Title: Lipids in upper-layer back subcutaneous fat of wild-type Wuzhishan pigs

Pig backfat forms distinct layers. This sample is the outer (upper) layer from adult female Wuzhishan miniature pigs, collected after a 24-hour fast and profiled by C30 reversed-phase LC-MS in positive-ion mode. The pigs were wild-type controls in a study of APOE/LDLR double-knockout animals.

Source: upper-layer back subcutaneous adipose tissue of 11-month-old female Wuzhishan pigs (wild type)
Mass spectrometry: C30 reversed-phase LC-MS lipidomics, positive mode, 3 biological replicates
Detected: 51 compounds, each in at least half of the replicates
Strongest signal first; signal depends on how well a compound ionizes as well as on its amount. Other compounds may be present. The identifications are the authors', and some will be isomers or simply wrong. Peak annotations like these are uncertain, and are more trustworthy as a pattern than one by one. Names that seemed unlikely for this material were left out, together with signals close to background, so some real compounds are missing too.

TG 16:1_18:1_18:1; TG 16:0_18:1_18:1; TG 18:2_18:2_18:2; TG 18:1_18:2_18:2; TG 18:0_18:2_18:2; TG 16:1_16:1_18:1; TG 16:1_16:1_18:0; TG 18:2_18:2_18:3; PC 18:0_18:2; TG 16:0_16:1_16:1; TG 17:0_18:1_18:1; TG 17:1_18:1_18:1; TG 16:0_16:0_18:1; TG 17:1_18:1_18:2; TG 18:2_18:2_20:1; DG 18:1_18:2; SM 18:1;O2/16:0; DG 16:0_18:0; DG 18:2_18:2; PE P-18:0_20:4; DG 16:0_16:0; SM 18:1;O2/18:0; SM 18:1;O2/20:0.
DG 18:0_18:0; PI 18:0_20:4; GlcCer 18:1;O2/22:0; Cer 18:1;O2/16:0; Sphinganine; TG 16:0_16:0_17:0; Cer 18:1;O2/22:0; LPG 16:0; PE P-18:0/22:4; LPC 18:1; LPE 20:4; PS 18:0_20:4; PC 14:0_18:2; Cer 18:1;O2/23:0; LPC 20:4; Cer 18:1;O2/18:0; Palmitoylethanolamide; LPE 22:4; LPC 18:3; LPC 16:1; LPG 18:0; CAR 14:0; CAR 16:1.
CAR 2:0; CAR 14:1; LPC 20:5; 2-Methylbutyrylcarnitine; LPS 18:1: detected in 2 of 3.

Triacylglycerols rich in oleate, palmitoleate and linoleate make up the bulk of the signal. Phospholipids, sphingomyelins, ceramides and diacylglycerols form a minor fraction. Acylcarnitines and lysophospholipids are present only at trace levels.